Sucrose

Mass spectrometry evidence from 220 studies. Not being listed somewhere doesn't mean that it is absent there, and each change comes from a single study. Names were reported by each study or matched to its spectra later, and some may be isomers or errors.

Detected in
feces (Mus musculus) — 14 studies
blood plasma (Homo sapiens) — 10 studies
feces (Homo sapiens) — 8 studies
urine (Homo sapiens) — 7 studies
blood serum (Homo sapiens) — 7 studies
blood serum (Mus musculus) — 5 studies
cecal contents (Mus musculus) — 5 studies
leaf (Arabidopsis thaliana) — 4 studies
colon contents (Mus musculus) — 4 studies
liver (Mus musculus) — 4 studies
root (Arabidopsis thaliana) — 3 studies
cultured cells (Chlamydomonas reinhardtii) — 3 studies
saliva (Homo sapiens) — 3 studies
leaf (Nicotiana tabacum) — 3 studies
tuber (Solanum tuberosum) — 3 studies
rhizosphere soil (microbial community) — 3 studies
shoot (Arabidopsis thaliana) — 2 studies
seed (Arabidopsis thaliana) — 2 studies
leaf (Camellia sinensis) — 2 studies
seed (Chenopodium quinoa) — 2 studies
cultured cells (Chlorella sp.) — 2 studies
root (Glycine max) — 2 studies
shoot (Lotus japonicus) — 2 studies
fruit and vegetable juice (Malus domestica with Brassica oleracea with Rubus fruticosus with Citrus aurantiifolia with Zingiber officinale) — 2 studies
seed (Oryza sativa) — 2 studies
grain (Oryza sativa) — 2 studies
fruit (Solanum lycopersicum) — 2 studies
leaf (Solanum tuberosum) — 2 studies
cultured cells (Synechococcus sp.) — 2 studies
leaf (Vitis vinifera) — 2 studies
agricultural soil (microbial community) — 2 studies
forest soil (microbial community) — 2 studies
salivary gland (Aedes aegypti) — 1 study
leaf (Agave americana) — 1 study
leaf (Amaranthus caudatus) — 1 study
seed (Amaranthus caudatus) — 1 study
leaf (Amaranthus cruentus) — 1 study
seed (Amaranthus cruentus) — 1 study
leaf (Amaranthus hypochondriacus) — 1 study
seed (Amaranthus hypochondriacus) — 1 study
whole body (Anopheles coluzzii with Plasmodium falciparum) — 1 study
hindgut (Apis mellifera) — 1 study
hemolymph (Apis mellifera) — 1 study
leaf (Arabidopsis lyrata) — 1 study
seedling (Arabidopsis thaliana) — 1 study
aerial parts (Arabidopsis thaliana) — 1 study
root (Arachis hypogaea) — 1 study
shoot (Arachis hypogaea) — 1 study
cultured cells (Auxenochlorella pyrenoidosa) — 1 study
grain (Avena sativa) — 1 study
taproot (Beta vulgaris) — 1 study
whole organism (Bombyx mori) — 1 study
milk (Bos taurus) — 1 study
leaf (Bougainvillea spectabilis) — 1 study
mesophyll cells (Brassica napus) — 1 study
guard cells (Brassica napus) — 1 study
shoot (Brassica napus) — 1 study
root (Brassica rapa) — 1 study
inflorescence (Cannabis sativa) — 1 study
shoot apical meristem (Carica papaya) — 1 study
cultured cells (Chaetoceros affinis) — 1 study
seed (Chenopodium album) — 1 study
seed (Chenopodium formosanum) — 1 study
leaf (Chimonobambusa quadrangularis) — 1 study
cultured cells (Chlorella) — 1 study
plant-based burger (Cicer arietinum with Beta vulgaris with Daucus carota with Allium cepa with Allium sativum with Avena sativa with Manihot esculenta) — 1 study
needle (Cryptomeria fortunei) — 1 study
head (Drosophila melanogaster) — 1 study
whole body (Drosophila melanogaster) — 1 study
cultured cells (Dunaliella sp.) — 1 study
root (Fragaria x ananassa) — 1 study
fruit (Fragaria x ananassa) — 1 study
fruit (Fragaria × ananassa) — 1 study
fruit peel (Garcinia mangostana) — 1 study
fruit flesh (Garcinia mangostana) — 1 study
cultured cells (Gephyrocapsa oceanica) — 1 study
fermented soybean (Glycine max) — 1 study
tempeh (Glycine max with Rhizopus sp.) — 1 study
leaf (Glycine soja) — 1 study
root (Glycine soja) — 1 study
bronchial epithelial lining fluid (Homo sapiens) — 1 study
nasal lavage fluid (Homo sapiens) — 1 study
sputum (Homo sapiens) — 1 study
breast milk (Homo sapiens) — 1 study
leaf (Hordeum vulgare) — 1 study
grain (Hordeum vulgare) — 1 study
fruit pulp (Hylocereus monacanthus x Hylocereus undatus) — 1 study
ISE6 cells (Ixodes scapularis) — 1 study
ISE6 cells (Ixodes scapularis with Anaplasma phagocytophilum) — 1 study
ISE6 cells (Ixodes scapularis with Borrelia burgdorferi) — 1 study
ISE6 cells (Ixodes scapularis with Rickettsia buchneri) — 1 study
flower (Kalanchoe fedtschenkoi) — 1 study
shoot tip (Kalanchoe fedtschenkoi) — 1 study
root tip (Kalanchoe fedtschenkoi) — 1 study
leaf (Kandelia obovata) — 1 study
whole plant (Lemna aequinoctialis) — 1 study
shoot (Lotus burttii) — 1 study
shoot (Lotus corniculatus) — 1 study
shoot (Lotus creticus) — 1 study
shoot (Lotus filicaulis) — 1 study
shoot (Lotus tenuis) — 1 study
shoot (Lotus uliginosus) — 1 study
bud (Lycium barbarum) — 1 study
fruit flesh (Malus domestica) — 1 study
seed (Medicago truncatula) — 1 study
cultured cells (Mesotaenium endlicherianum) — 1 study
gastrocnemius muscle (Mus musculus) — 1 study
intestinal contents (Mus musculus) — 1 study
gut contents (Mus musculus) — 1 study
blood plasma (Mus musculus) — 1 study
small intestinal content (Mus musculus) — 1 study
epididymal white adipose tissue (Mus musculus) — 1 study
visceral white adipose tissue (Mus musculus) — 1 study
placenta (Mus musculus) — 1 study
fetal serum (Mus musculus) — 1 study
cerebral cortex (Mus musculus) — 1 study
urine (Mus musculus) — 1 study
quadriceps muscle (Mus musculus) — 1 study
leaf (Nicotiana tabacum with Bacillus velezensis) — 1 study
seedling shoot (Oryza sativa) — 1 study
leaf (Osmanthus fragrans) — 1 study
root (Paeonia lactiflora) — 1 study
fruit (Panax ginseng) — 1 study
fibrous root (Panax notoginseng) — 1 study
pod (Phaseolus vulgaris) — 1 study
leaf (Pisum sativum) — 1 study
herbal preparation (Polygala tenuifolia with Panax ginseng with Wolfiporia cocos with Acorus tatarinowii) — 1 study
leaf (Populus deltoides) — 1 study
phloem (Populus deltoides) — 1 study
phloem (Populus tremula) — 1 study
cambium (Populus tremula) — 1 study
expanding xylem (Populus tremula) — 1 study
mature xylem (Populus tremula) — 1 study
xylem fibers (Populus tremula) — 1 study
xylem ray cells (Populus tremula) — 1 study
root (Populus tremula × Populus tremuloides) — 1 study
root (Populus trichocarpa) — 1 study
cultured cells (Prochlorococcus marinus) — 1 study
cultured cells (Prymnesium polylepis) — 1 study
thallus (Ramalina farinacea) — 1 study
intestinal contents (Rattus norvegicus) — 1 study
cecal contents (Rattus norvegicus) — 1 study
urine (Rattus norvegicus) — 1 study
callus (Rhododendron bailiense) — 1 study
flower (Salix songarica) — 1 study
leaf (Salix songarica) — 1 study
ovary (Solanum lycopersicum) — 1 study
leaf (Solanum tuberosum with Phytophthora infestans) — 1 study
seed (Sorghum bicolor) — 1 study
whole plant (Spirodela polyrhiza) — 1 study
blood serum (Sus scrofa) — 1 study
cecal content (Sus scrofa) — 1 study
spike (Triticum aestivum) — 1 study
anther (Triticum aestivum with Fusarium graminearum) — 1 study
seed (Vicia faba) — 1 study
flower (Vitex negundo) — 1 study
stem (Vitex negundo) — 1 study
leaf (Vitex negundo) — 1 study
cane (Vitis vinifera) — 1 study
leaf (Withania somnifera) — 1 study
salt marsh sediment (microbial community) — 1 study
grassland soil (microbial community) — 1 study
pasture forage (microbial community) — 1 study
rhizosphere soil (microbial community with Saposhnikovia divaricata) — 1 study
rhizosphere soil (microbial community with Solanum lycopersicum) — 1 study
rhizosphere soil (microbial community with Solanum lycopersicum with Ralstonia solanacearum) — 1 study
rhizosphere (microbial community) — 1 study
rhizosphere (microbial community with Nicotiana tabacum) — 1 study
fermented soybean (microbial community with Glycine max) — 1 study
fermented vegetable (microbial community with Brassica napus with Allium chrysanthum) — 1 study
marine sediment pore water (microbial community) — 1 study
hot spring microbial mat (microbial community) — 1 study
supragingival dental plaque (microbial community with Homo sapiens) — 1 study
periphyton (microbial community) — 1 study
rhizosphere soil (microbial community with Glycine max) — 1 study
sediment porewater (microbial community) — 1 study

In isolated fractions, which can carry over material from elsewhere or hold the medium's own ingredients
seedling, exudate (Arabidopsis thaliana) — 1 study
leaf surface, surface wash (Arabidopsis thaliana) — 1 study
root apoplastic fluid, culture medium (Brassica rapa with Pseudomonas sp.) — 1 study
root exudates (Brassica rapa) — 1 study
flower, culture medium (Dendrobium officinale) — 1 study
root exudate (Haloxylon ammodendron) — 1 study
leaf, apoplast (Hordeum vulgare) — 1 study
leaf, apoplast (Hordeum vulgare with Xanthomonas translucens) — 1 study
leaf surface, surface exudates (Lactuca sativa with Escherichia coli) — 1 study
root exudate, culture medium (Medicago sativa) — 1 study
cultured cells, culture medium (Microcystis aeruginosa) — 1 study
proximal colon, mucus (Mus musculus) — 1 study
mid colon, mucus (Mus musculus) — 1 study
cultured cells, culture medium (Rhizopus microsporus) — 1 study
root exudates (Zostera marina) — 1 study

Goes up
transplant recipients without GVHD (day 90) vs healthy sibling donors — human EDTA blood plasma from adults in HLA-identical sibling stem cell transplant pairs — 1.9× (n=30)
transplant recipients at acute GVHD onset vs healthy sibling donors — human EDTA blood plasma from adults in HLA-identical sibling stem cell transplant pairs — 2× (n=26)
15 ppt vs 1 ppt salinity, both with 100 µg/L norfloxacin — cells of the halotolerant microalga Chlorella sp. AMC-2 grown in synthetic aquaculture wastewater with 100 µg/L norfloxacin — 1.6× (n=3)
phosphorus stress vs nutrient replete — cultured cells of the coccolithophore Gephyrocapsa oceanica RCC1303 — 3.6× (n=3)
nitrogen deprivation 2 h vs 0 h — cell-wall deficient Chlamydomonas reinhardtii CC-400 cw15 cells grown in light in TAP medium — 5.2× (n=3)
nitrogen deprivation 12 h vs 0 h — cell-wall deficient Chlamydomonas reinhardtii CC-400 cw15 cells grown in light in TAP medium — 2.1× (n=3)
nitrogen deprivation 24 h vs 0 h — cell-wall deficient Chlamydomonas reinhardtii CC-400 cw15 cells grown in light in TAP medium — 4.9× (n=3)
4-day antibiotics vs untreated, distal colon — mucus layer scraped from the distal colon of mice — 4.9× (n=8)
50 vs 30 days after pollination — embryos of developing Juglans mandshurica fruit — 1.6× (n=3)
8 weeks after transfer to LBNL (LBNL chow) vs at UNC (UNC chow) — feces of Collaborative Cross mice — 3.1× (n=48)
antibiotic treatment vs untreated — feces of female C57BL/6J mice — 12× (n=8)
250 vs 0 kg N/ha applied nitrogen, ADAS Rosemaund 2014 — groats of field-grown oat (Avena sativa) cultivars Balado, Gerald, Mascani and Tardis — 1.5× (n=11)
high sugar diet (7 days) vs control diet, both refed with glucose — heads of adult male Drosophila melanogaster (w1118CS) — 9.2× (n=5)
low potassium (2 weeks) vs normal potassium, barren-tolerant ecotype GS2 — leaves of wild soybean (Glycine soja) seedlings — 2× (n=4)
Wusu vs Shihezi origin — leaves of Salix songarica — 2.7× (n=3)
stepwise salt acclimation to 75 mM NaCl vs no salt — rosette leaves of soil-grown Arabidopsis thaliana Col-0 plants — 1.9× (n=6)
stepwise NaCl to 50 mM vs no added salt — rosette leaves of soil-grown Arabidopsis thaliana Col-0 plants — 1.7× (n=5)
stepwise acclimation to 50 mM NaCl vs no added salt — rosette leaves of soil-grown Arabidopsis thaliana Col-0 plants — 1.8× (n=6)
stepwise acclimation to 75 mM NaCl vs no added salt — rosette leaves of soil-grown Arabidopsis thaliana Col-0 plants — 2.5× (n=6)
P. infestans 96 hpi vs before inoculation, susceptible cultivar Favorita — leaves of potato (Solanum tuberosum) plantlets — 2.8× (n=6)
P. infestans 96 hpi vs before inoculation, resistant cultivar Ziyun No.1 — leaves of potato (Solanum tuberosum) plantlets — 2.3× (n=6)
high-fat high-sucrose diet vs low-fat low-sucrose diet — liver of C57BL/6 mice — 3.3× (n=8)
4-day antibiotics vs untreated, mid colon — mucus layer scraped from the mid colon of mice — 40× (n=8)
4-day antibiotics vs untreated, proximal colon — mucus layer scraped from the proximal colon of mice — 3.6× (n=8)
Ralstonia solanacearum inoculated vs uninoculated, both at 25 °C — rhizosphere soil of tomato (Solanum lycopersicum) plants — 1.6× (n=6)
fourth vs first sampling (60 days later), tea intercropping — roots of Paeonia lactiflora (white peony) plants — 4.1× (n=3)
200 mM NaCl (24 h) vs no NaCl, wild type — whole 11-day-old Arabidopsis thaliana seedlings grown on agar plates — 2.1× (n=3)
arr1,10,12 triple mutant vs wild type, without NaCl — whole 11-day-old Arabidopsis thaliana seedlings grown on agar plates — 1.6× (n=3)
2-day recovery after heat vs unstressed control — whole 11-day-old Arabidopsis thaliana Col-0 seedlings grown on agar plates — 1.8× (n=3)
gradual NaCl stress up to 150 mM vs control — shoots of Lotus corniculatus var. San Gabriel plants — 1.9× (n=6)
gradual NaCl stress up to 150 mM vs control — shoots of Lotus filicaulis plants — 1.7× (n=6)
gradual NaCl stress up to 150 mM vs control — shoots of Lotus japonicus Gifu B-129 plants — 2.4× (n=6)
gradual NaCl stress up to 150 mM vs control — shoots of Lotus japonicus MG-20 plants — 2.3× (n=6); this study has 2 more such comparisons
gradual NaCl up to 150 mM vs no added salt — shoots of Lotus corniculatus var. San Gabriel plants — 1.9× (n=6)
gradual NaCl up to 150 mM vs no added salt — shoots of Lotus japonicus MG-20 plants — 1.7× (n=6)
gradual NaCl up to 150 mM vs no added salt — shoots of Lotus uliginosus LE G27 plants — 2× (n=5)
6 days of water withholding vs well watered, wild type — shoots of 4-week-old soil-grown Arabidopsis thaliana plants — 1.5× (n=5)
salt stress then 3-day recovery vs no salt — shoots of hydroponically grown peanut (Arachis hypogaea cv. Luhua 14) seedlings — 3.9× (n=6)
high sugar diet (7 days) vs control diet, both refed with glucose — bodies (thorax and abdomen) of adult male Drosophila melanogaster (w1118CS) — 4.4× (n=5)

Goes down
high-fat diet vs standard diet, wild type — blood serum of adult male C57BL/6J mice — 5.2× (n=4)
high-fat diet vs standard diet, NQO1 transgenic — blood serum of adult male C57BL/6J mice — 5.3× (n=5)
vip1-1 mutant vs wild type, both after 14-day nutrient starvation — Chlamydomonas reinhardtii cells — 1.8× (n=5)
high light vs normal light, wild type — Chlamydomonas reinhardtii cells — 1.8× (n=4)
tylosin-selected macrolide-resistant strain vs sensitive parent strain — Streptococcus suis ATCC 700794 cells grown in Todd-Hewitt broth to exponential phase — 6.1× (n=6)
high-fat diet vs standard diet, wild type — epididymal white adipose tissue of adult male C57BL/6J mice — 2× (n=5)
bacterial colonization vs germ-free, at 9 weeks — feces of gnotobiotic C57BL/6J mice — 24× (n=4)
bacteria plus yeast colonization vs germ-free, at 9 weeks — feces of gnotobiotic C57BL/6J mice — 26× (n=4)
bacteria plus yeasts vs yeasts alone, at 4 weeks — feces of gnotobiotic C57BL/6J mice — 12× (n=3)
day 5 pre-fermentation vs day 0 steamed beans — black soybeans during Sojae Semen Praeparatum fermentation — 13× (n=3)
day 20 post-fermentation vs day 0 steamed beans — black soybeans during Sojae Semen Praeparatum fermentation — 260× (n=3)
fermentation day 5 vs day 0 — Huang Suan fermented vegetable made from young rapeseed pods and Allium chrysanthum — 5.3× (n=3)
fermentation day 10 vs day 0 — Huang Suan fermented vegetable made from young rapeseed pods and Allium chrysanthum — 24× (n=3)
fermentation day 15 vs day 0 — Huang Suan fermented vegetable made from young rapeseed pods and Allium chrysanthum — 41× (n=3)
fermentation day 20 vs day 0 — Huang Suan fermented vegetable made from young rapeseed pods and Allium chrysanthum — 28× (n=3)
24 h fasting vs ad libitum feeding — intestinal contents of male C57BL/6J mice — 7.1× (n=5)
night (3 am) vs day (3 pm) harvest — fully expanded leaves of 2-year-old Agave americana var. marginata plants — 2.4× (n=3)
high-fat diet vs standard diet, NQO1 transgenic — liver of adult male C57BL/6J mice — 6.4× (n=5)
low-rate biogas slurry (250 m3/ha/yr) vs untreated — rhizosphere soil of poplar plantations — 2× (n=3)
Ralstonia solanacearum inoculated vs uninoculated, both at 35 °C — rhizosphere soil of tomato (Solanum lycopersicum) plants — 2× (n=6)
35 °C vs 25 °C, both inoculated with Ralstonia solanacearum — rhizosphere soil of tomato (Solanum lycopersicum) plants — 1.9× (n=6)
barren-tolerant ecotype GS2 vs common ecotype GS1, both under control potassium — roots of wild soybean (Glycine soja) plants — 2.2× (n=4)
salt stress then 3-day recovery vs no salt — roots of hydroponically grown peanut (Arachis hypogaea cv. Luhua 14) seedlings — 1.9× (n=4)
27 h vs 15 h imbibition, Col seeds — non-dormant imbibed seeds of Arabidopsis thaliana — 1.7× (n=3)
sonication 15 min at 20 °C vs no sonication — tempe made from Glycine max soybeans fermented with a Rhizopus starter — 3.5× (n=3)
sonication 30 min at 20 °C vs no sonication — tempe made from Glycine max soybeans fermented with a Rhizopus starter — 15× (n=3)
sonication 45 min at 20 °C vs no sonication — tempe made from Glycine max soybeans fermented with a Rhizopus starter — 35× (n=3)
CE3130 scion vs CE3027 scion, both on CE3027 rootstock — tubers of greenhouse-grown diploid potato lines — 1.7× (n=5)

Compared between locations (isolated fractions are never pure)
flower vs leaf — Vitex negundo — 3.2× lower (n=3)
root tip vs mature leaf — Kalanchoe fedtschenkoi — 67× higher (n=3)